## TG 16:1_30:2

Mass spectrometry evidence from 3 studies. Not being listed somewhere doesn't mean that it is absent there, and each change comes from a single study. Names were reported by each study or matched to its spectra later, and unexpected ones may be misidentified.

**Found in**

• breast cancer cell lines (Homo sapiens) [1 study]
• EO771 cells (Mus musculus) [1 study]
• blubber (Tursiops truncatus) [1 study]

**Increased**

• palmitoleic acid (5 µM, 2 days) vs DMSO, in mouse EO771 breast cancer cells: 50× (n=3)